## Ursocholic acid

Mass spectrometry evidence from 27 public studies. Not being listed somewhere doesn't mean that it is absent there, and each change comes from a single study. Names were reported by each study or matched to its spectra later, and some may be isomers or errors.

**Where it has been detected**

- feces (Homo sapiens)	8 studies
- feces (Mus musculus)	4 studies
- blood serum (Mus musculus)	3 studies
- urine (Homo sapiens)	2 studies
- blood serum (Homo sapiens)	2 studies
- cecal contents (Mus musculus)	2 studies
- feces (Felis catus)	1 study
- meconium (Homo sapiens)	1 study
- bile (Mus musculus)	1 study
- liver (Mus musculus)	1 study
- feces (Rattus norvegicus)	1 study
- ileal contents (Rattus norvegicus)	1 study
- cecal content (Rattus norvegicus)	1 study
- jejunal contents (Sus scrofa)	1 study
- cecal content (Sus scrofa)	1 study

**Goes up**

- blood serum of 87-week-old female C57BL/6J mice | calorie restriction (fasted overnight) vs ad libitum feeding (not fasted) | 2.1× (n=8)
- blood serum of 87-week-old female C57BL/6J mice | calorie restriction in two meals (fasted overnight) vs ad libitum feeding (not fasted) | 2.3× (n=8)
- feces of mice | NAFLD-inducing high-fat diet vs normal diet | 5.4× (n=6)
- urine (spot and 24-h) of adults in an inpatient feeding trial | ultra-processed diet vs unprocessed diet (2 weeks each, crossover) | 2.9× (n=20)

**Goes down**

- feces of human infants | cholestatic jaundice vs healthy | 110× (n=16)
- feces of human infants | impaired hepatic function vs healthy | 7.2× (n=16)
- feces of human infants | cholestatic jaundice vs impaired hepatic function | 9.1× (n=25)
- feces of female C57BL/6J mice | antibiotic treatment vs untreated | quantified only in control (n=8)